CAR 10:2

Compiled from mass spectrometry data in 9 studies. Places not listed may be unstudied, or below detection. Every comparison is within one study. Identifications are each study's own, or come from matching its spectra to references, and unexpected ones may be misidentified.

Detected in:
- blood plasma (Homo sapiens) — 3 studies
- urine (Homo sapiens) — 2 studies
- blood serum (Homo sapiens) — 1 study
- blood plasma (Rattus norvegicus) — 1 study
- liver (Rattus norvegicus) — 1 study

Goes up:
- serum of Sprague-Dawley rats | podophyllotoxin (20 mg/kg/day) vs control | 2.9× (n=7)
- blood serum of adults | end-stage renal disease vs healthy | 10× (n=68)